**Human plasma metabolites 120 min after 50 g whey protein versus a water drink in women with prediabetes (HILIC LC-MS, negative mode)**

In a crossover design, overweight women with prediabetes drank 50 g of whey protein isolate or water on separate fasted mornings. Plasma was sampled 120 min after each drink. Whey protein supplies large amounts of essential amino acids, particularly leucine, which are absorbed into the blood after digestion.

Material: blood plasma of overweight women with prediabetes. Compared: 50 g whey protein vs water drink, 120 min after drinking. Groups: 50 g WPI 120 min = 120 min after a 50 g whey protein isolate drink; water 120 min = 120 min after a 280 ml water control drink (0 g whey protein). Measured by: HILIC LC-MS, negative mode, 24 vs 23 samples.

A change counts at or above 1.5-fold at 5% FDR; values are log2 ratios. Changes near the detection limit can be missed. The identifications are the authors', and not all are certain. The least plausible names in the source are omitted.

Of 22 compounds tested, 9 were higher and 1 lower in “50 g WPI 120 min” than in “water 120 min”.

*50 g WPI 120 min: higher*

| name | log2 ratio | same direction in |
| --- | --- | --- |
| Leucine | +2.9 | 24/24 |
| Methionine | +1.9 | 24/24 |
| Methionine sulfoxide | +1.8 | 24/24 |
| Tyrosine | +1.8 | 24/24 |
| Tryptophan | +1.7 | 24/24 |
| Glutamic acid | +1.5 | 22/24 |
| Phenylalanine | +1.0 | 24/24 |
| Citrulline | +0.9 | 24/24 |
| Asparagine | +0.8 | 23/24 |

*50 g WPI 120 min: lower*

| molecule | log2 ratio | same direction in |
| --- | --- | --- |
| Uridine | -1.9 | 24/24 |

Two hours after the drink, leucine, methionine, tyrosine, tryptophan and phenylalanine remain higher after whey than after water. Citrulline, a urea-cycle intermediate, is also raised. Uridine fell, down about 3.7-fold.